**Serum metabolites in aged female mice on twice-daily calorie restriction versus free feeding**

Female C57BL/6J mice were kept from 61 weeks of age for 26 weeks on either free access to chow or calorie restriction to 80% of baseline intake. In the restricted group the daily ration was split into two 1.5 g meals, given at 8:30 AM and 4:30 PM. The restricted mice were fasted overnight before serum collection, while freely fed mice were not.

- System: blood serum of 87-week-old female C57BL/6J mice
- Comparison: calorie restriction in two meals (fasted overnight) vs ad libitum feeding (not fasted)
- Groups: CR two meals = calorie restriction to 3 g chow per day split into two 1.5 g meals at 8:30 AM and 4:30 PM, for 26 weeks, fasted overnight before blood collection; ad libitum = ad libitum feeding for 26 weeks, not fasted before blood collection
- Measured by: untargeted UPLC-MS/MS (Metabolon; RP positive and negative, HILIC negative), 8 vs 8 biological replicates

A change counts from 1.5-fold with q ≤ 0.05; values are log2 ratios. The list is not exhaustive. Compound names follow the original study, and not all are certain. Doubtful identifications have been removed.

Of 764 compounds compared, 94 were higher and 76 lower in “CR two meals” than in “ad libitum”.

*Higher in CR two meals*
metabolite	log2 fold change	replicates agreeing	q
3-Hydroxybutyrylglycine (tentative)	+4.3	8/8	1e-05
2-Butenoylglycine	+3.6	8/8	2e-05
4-Hydroxycinnamic acid	+3.2	8/8	3e-05
p-Coumaric acid sulfate	+3.2	8/8	0.002
4-Hydroxybutyric acid	+3.0	8/8	8e-06
3-Hydroxybutyric acid	+3.0	8/8	1e-05
Acetoacetic acid	+2.8	8/8	6e-07
3-Hydroxyadipic acid	+2.6	8/8	1e-05
trans-2-Hexenoylglycine	+2.5	8/8	6e-05
3-Hydroxysebacic acid	+2.2	8/8	5e-05
Malonic acid	+2.1	8/8	3e-05
2-Methylbutyrylglycine	+2.1	8/8	0.0001
Quinic acid	+2.1	7/7	0.01
3-Hydroxyoctanoylglycine	+2.0	8/8	0.001
2-Hydroxyadipic acid	+2.0	8/8	0.002
Hexanoylglycine	+2.0	8/8	0.0004
Butyrylglycine	+2.0	8/8	3e-05
3-Methylcrotonylglycine	+2.0	8/8	0.001
Murideoxycholic acid	+1.9	7/8	0.001
Cholic acid	+1.9	8/8	0.004
CAR 4:0;OH	+1.8	8/8	7e-05
Isovalerylglycine	+1.8	8/8	0.0002
4-Methylhexanoylglycine	+1.7	8/8	0.0007
Acetylglycine	+1.7	8/8	0.0001
Capryloylglycine	+1.6	8/8	0.002
Ursodeoxycholic acid	+1.5	8/8	0.002
Biotin	+1.5	8/8	0.01
Isocaproylglycine	+1.5	8/8	0.004
beta-Muricholic acid	+1.5	8/8	0.004
4-Vinylcatechol sulfate	+1.5	5/5	0.02
3-Oxocholic acid	+1.3	8/8	0.01
CAR 18:1;OH	+1.3	8/8	0.0003
3-Hydroxy-3-methylglutaric acid	+1.3	8/8	0.0002
3-Hydroxydodecanedioic acid (tentative)	+1.3	8/8	0.01
3-Hydroxyisobutyric acid	+1.3	6/7	0.007
Taurodeoxycholic acid	+1.3	8/8	0.005
7-Ketodeoxycholic acid	+1.3	7/8	0.01
Valerylglycine	+1.3	8/8	6e-05
N-Acetylpyrraline	+1.3	5/5	0.03
Tiglylglycine	+1.3	8/8	0.001
Picolinic acid	+1.3	8/8	2e-05
Quinolinic acid	+1.2	8/8	0.005
Ursocholic acid	+1.2	8/8	0.003
Hyodeoxycholic acid	+1.2	8/8	0.01
Ferulic acid 4-sulfate	+1.2	7/8	0.03
Deoxycholic acid	+1.2	7/8	0.006
CAR 16:0;OH	+1.2	8/8	0.0006
PE 16:0_18:2	+1.1	7/8	0.004
2-Oxoadipic acid	+1.1	7/8	0.0009
Tauromuricholic acid	+1.1	8/8	0.01
CAR 15:0 (tentative)	+1.1	8/8	0.0005
Propionylglycine	+1.1	8/8	0.01
FA 16:2	+1.0	8/8	6e-05
Palmitoleic acid	+1.0	8/8	6e-05
FA 18:3	+1.0	8/8	9e-05
Stearidonic acid	+1.0	7/8	0.001
Allantoic acid	+1.0	7/8	0.01
Taurocholic acid	+1.0	8/8	0.03
5-Hydroxyhexanoic acid	+1.0	8/8	0.02
N-Myristoyltaurine (tentative)	+0.9	4/4	0.04
CAR 18:3 (tentative)	+0.9	8/8	0.002
LPA 18:2 (tentative)	+0.9	8/8	0.01
Pipecolic acid	+0.9	8/8	0.01
FA 19:1	+0.9	8/8	1e-05
Vanillactic acid	+0.9	7/7	0.009
CAR 17:0 (tentative)	+0.9	8/8	0.001
PE 18:1_18:2 (tentative)	+0.9	7/8	0.02
Myristic acid	+0.9	7/8	0.001
CAR 6:0;DC	+0.8	8/8	0.003
FA 17:1	+0.8	8/8	5e-05
13-HODE or 9-HODE	+0.8	8/8	0.002
CAR 16:1 (tentative)	+0.8	8/8	0.002
Lauric acid	+0.8	8/8	0.0004
FA 16:3	+0.8	7/8	0.01
Linoleic acid	+0.8	8/8	9e-07
CAR 18:1	+0.8	8/8	0.0005
N-Acetylcitrulline	+0.8	8/8	0.001
1-Methyl-5-imidazolelactic acid	+0.8	8/8	0.0001
8-Hydroxyoctanoic acid	+0.7	8/8	0.03
Gulonic acid (tentative)	+0.7	8/8	0.006
CAR 16:0	+0.7	8/8	0.0007
Mevalonic acid	+0.7	7/8	0.03
Chenodeoxycholic acid	+0.7	6/7	0.02
CAR 18:2 (tentative)	+0.7	8/8	0.001
Isocitric lactone	+0.7	6/7	0.04
CAR 6:0;OH	+0.7	8/8	0.004
gamma-Glu-Ile (tentative)	+0.7	8/8	0.01
2-Hydroxy-3-methylbutyric acid	+0.6	8/8	0.0005
CAR 12:1	+0.6	8/8	0.02
2-Hydroxydecanedioic acid	+0.6	8/8	0.01
12,13-DiHOME	+0.6	7/8	0.02
N-Acetyl-1-methylhistidine (tentative)	+0.6	7/8	0.02
3-Methylglutaconic acid	+0.6	8/8	0.002
CAR 14:0	+0.6	8/8	0.008

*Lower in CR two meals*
name	log2 fold change	replicates agreeing	q
Genistein sulfate (tentative)	-4.6	8/8	6e-07
Daidzein sulfate	-4.5	6/6	2e-06
Salicylic acid	-2.4	8/8	2e-06
2-Aminophenol sulfate	-2.2	8/8	7e-05
2-(4-Hydroxyphenyl)propionic acid	-2.2	7/7	5e-06
4-Ethylphenyl sulfate	-2.1	8/8	0.02
Gentisic acid	-1.8	6/6	6e-05
Equol sulfate	-1.8	8/8	2e-06
Indoleacrylic acid	-1.7	8/8	0.0001
Equol glucuronide	-1.6	8/8	2e-05
CAR 22:6 (tentative)	-1.6	8/8	2e-06
2-Aminoheptanoic acid	-1.5	8/8	0.0002
Betonicine	-1.5	8/8	7e-05
Imidazolepropionic acid	-1.4	8/8	0.01
Homoarginine	-1.4	4/4	0.0007
Oxindole-3-acetic acid	-1.3	7/8	0.02
DG 18:0_20:4 (tentative)	-1.3	6/6	0.04
Phenylacetylglutamine	-1.3	4/4	0.03
PC 18:0_18:0	-1.2	8/8	3e-05
4-Guanidinobutanoic acid	-1.2	8/8	0.0001
HexCer 18:1;O2/22:1 (tentative)	-1.2	7/7	0.0001
FA 24:6	-1.2	8/8	1e-05
gamma-Tocopherol or beta-Tocopherol	-1.2	8/8	5e-05
CAR 22:5 (tentative)	-1.1	7/7	4e-05
1-Carboxyethylphenylalanine	-1.1	8/8	0.002
Fructoselysine	-1.1	8/8	3e-05
Cer 38:1;O2 (tentative)	-1.1	7/7	0.0008
Hippuric acid	-1.1	8/8	0.001
HexCer 18:1;O2/18:0	-1.1	8/8	0.004
MG 20:3	-1.0	8/8	0.01
HexCer 18:1;O2/23:1 or HexCer 17:1;O2/24:1 (tentative)	-1.0	6/6	0.007
Trigonelline	-1.0	8/8	6e-05
gamma-Glu-Ala	-1.0	7/8	0.008
Cer 18:1;O2/18:0 (tentative)	-1.0	8/8	0.01
PC 18:2_20:4 (tentative)	-1.0	8/8	0.0004
Mannitol or Sorbitol	-1.0	8/8	4e-05
4-Ethylcatechol sulfate	-1.0	8/8	0.02
LPI 18:1	-1.0	7/8	0.02
N-Acetylmethionine sulfoxide	-0.9	8/8	0.0008
3-Indoleglyoxylic acid	-0.9	8/8	3e-05
Indolepropionylglycine	-0.9	6/6	0.05
Indole-3-propionic acid	-0.9	8/8	0.007
1-Carboxyethyltyrosine	-0.8	6/6	0.01
Ergothioneine	-0.8	8/8	0.007
Hercynine (tentative)	-0.8	8/8	0.003
N6-Carboxymethyllysine	-0.8	8/8	0.0007
CMPF	-0.8	8/8	0.01
Campesterol	-0.8	8/8	0.02
PC 18:0_18:1	-0.8	8/8	0.0004
Lysine	-0.8	8/8	1e-06
S-Sulfocysteine	-0.7	7/8	0.009
Phenylpyruvic acid	-0.7	8/8	0.007
Methionine	-0.7	8/8	0.0002
Uric acid	-0.7	6/8	0.03
Methionine sulfoxide	-0.7	8/8	0.0003
trans-4-Hydroxyproline	-0.7	8/8	0.0006
Glucose	-0.7	8/8	8e-05
Carnitine	-0.7	8/8	0.001
Malic acid	-0.6	7/8	0.01
2-Hydroxyoctanoic acid	-0.6	7/8	0.01
Pro-Gly	-0.6	8/8	0.002
Glycerol 3-phosphate	-0.6	8/8	0.003
MG 20:4	-0.6	8/8	0.002
HexCer 18:1;O2/16:0	-0.6	7/8	0.01
Cer 18:1;O2/16:0	-0.6	8/8	0.0007
N-Acetylmethionine	-0.6	8/8	0.001
Guanidoacetic acid	-0.6	7/8	0.009
LPE 18:0 (tentative)	-0.6	7/8	0.01
Benzoic acid	-0.6	8/8	0.009
Hydrocinnamic acid	-0.6	8/8	0.02
PC 16:0_18:0	-0.6	8/8	0.0002
N2-Acetyl-N6,N6-dimethyllysine	-0.6	8/8	0.004
1-Carboxyethylleucine	-0.6	7/8	0.03
Stachydrine	-0.6	8/8	0.01
CAR 4:0	-0.6	8/8	0.009
LPG 18:2 (tentative)	-0.6	8/8	0.02

Ketone bodies, 3-hydroxybutyrylglycine and other acylglycines, and several bile acids are higher in the restricted mice. Soy isoflavone sulfates, equol conjugates and some other dietary phenolics are lower, although 4-hydroxycinnamic acid and its sulfate are higher. The comparison combines the restricted feeding regimen with an overnight fast that the control mice did not undergo.